**Clear cell renal cell carcinoma versus adjacent kidney tissue: positive-mode metabolite changes**

Tumour and matched adjacent non-tumour kidney were collected from patients undergoing surgery for clear cell renal cell carcinoma, a VHL-driven cancer whose cells accumulate lipid droplets. Metabolites were profiled by untargeted reverse-phase LC-MS in positive ionisation mode. The study links the tumours' lipid phenotype to reduced ACAD11, an acyl-CoA dehydrogenase that acts in fatty-acid beta-oxidation. Acylcarnitines are the transport forms of fatty acids entering mitochondrial beta-oxidation.

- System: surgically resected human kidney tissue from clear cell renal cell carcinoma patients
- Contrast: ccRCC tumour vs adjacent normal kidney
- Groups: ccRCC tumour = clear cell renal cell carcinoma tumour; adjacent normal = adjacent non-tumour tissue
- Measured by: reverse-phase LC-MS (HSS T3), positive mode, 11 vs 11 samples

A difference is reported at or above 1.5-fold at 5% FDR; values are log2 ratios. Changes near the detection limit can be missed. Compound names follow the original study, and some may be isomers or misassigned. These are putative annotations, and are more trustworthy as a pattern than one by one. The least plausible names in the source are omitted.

Of 134 compounds tested, 28 were higher and 29 lower in “ccRCC tumour” than in “adjacent normal”.

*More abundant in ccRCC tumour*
- Bilirubin  +4.3, 6/8 agree
- CAR 2:0  +3.7, 11/11 agree
- CAR 14:2  +3.6, 11/11 agree
- Ile-Pro  +3.5, 11/11 agree
- CAR 14:1  +3.4, 11/11 agree
- Kynurenine  +3.3, 11/11 agree
- CAR 12:0  +3.3, 11/11 agree
- CAR 16:1  +3.0, 11/11 agree
- Ergothioneine  +3.0, 11/11 agree
- CAR 12:1  +2.9, 11/11 agree
- CAR 10:0  +2.9, 11/11 agree
- 1-Methylnicotinamide  +2.6, 11/11 agree
- CAR 18:1  +2.3, 10/11 agree
- CAR 14:0  +2.3, 11/11 agree
- Biliverdin  +2.1, 11/11 agree
- CAR 16:0  +2.0, 11/11 agree
- LPC 20:4  +1.9, 9/11 agree
- CAR 6:0  +1.9, 11/11 agree
- CAR 4:0;OH  +1.9, 10/11 agree
- CAR 4:0  +1.8, 11/11 agree
- Glutamine  +1.7, 11/11 agree
- CAR 8:0  +1.6, 11/11 agree
- CAR 10:1  +1.3, 11/11 agree
- N-Acetylneuraminic acid  +1.3, 11/11 agree
- Creatine  +1.2, 9/11 agree
- N-Acetylarginine  +1.1, 9/11 agree
- Arginine  +0.7, 11/11 agree
- Gly-Leu  +0.6, 8/11 agree

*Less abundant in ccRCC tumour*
- Kynurenic acid  -4.9, 10/11 agree
- Phenylacetylglutamine  -3.8, 10/11 agree
- LPE 16:0  -3.7, 11/11 agree
- LPC 16:0  -3.7, 11/11 agree
- Guanidoacetic acid  -3.4, 11/11 agree
- N6-Methyladenosine  -3.1, 11/11 agree
- LPC  -2.6, 11/11 agree
- N2,N2-Dimethylguanosine  -2.5, 11/11 agree
- LPC 17:0  -2.4, 11/11 agree
- LPC 14:0  -2.2, 11/11 agree
- 1-Methyladenosine  -2.1, 11/11 agree
- FAD  -2.0, 11/11 agree
- Pantothenic acid  -1.9, 11/11 agree
- Riboflavin  -1.8, 11/11 agree
- LPC 18:0  -1.8, 11/11 agree
- Ornithine  -1.6, 11/11 agree
- Pro-Ile  -1.6, 10/11 agree
- CAR 5:0  -1.6, 10/11 agree
- LPC 18:1  -1.5, 11/11 agree
- N6,N6,N6-Trimethyllysine  -1.5, 9/11 agree
- N-Acetyltryptophan  -1.4, 11/11 agree
- FMN  -1.4, 10/11 agree
- 3-Hydroxyisovalerylcarnitine  -1.2, 11/11 agree
- LPC 16:1  -1.2, 9/11 agree
- Tryptophan  -1.0, 8/11 agree
- Proline  -0.7, 11/11 agree
- ADMA  -0.6, 8/11 agree
- N-Acetylglucosamine  -0.6, 11/11 agree
- Adenosine  -0.6, 11/11 agree

Acylcarnitines from short to long chain are broadly higher in tumour, for example CAR 2:0 13.3x, CAR 14:2 11.8x, CAR 12:0 9.7x and CAR 16:0 3.9x, which fits impaired fatty-acid oxidation; CAR 5:0 and 3-hydroxyisovalerylcarnitine are lower. Kynurenine rises about 10-fold while kynurenic acid falls about 30-fold. Several lysophosphatidylcholines are lower, such as LPC 16:0 and LPC 18:0, whereas LPC 20:4 is higher. Bilirubin and biliverdin are higher in tumour; ccRCC is highly vascular and often haemorrhagic, so haem breakdown from blood may contribute.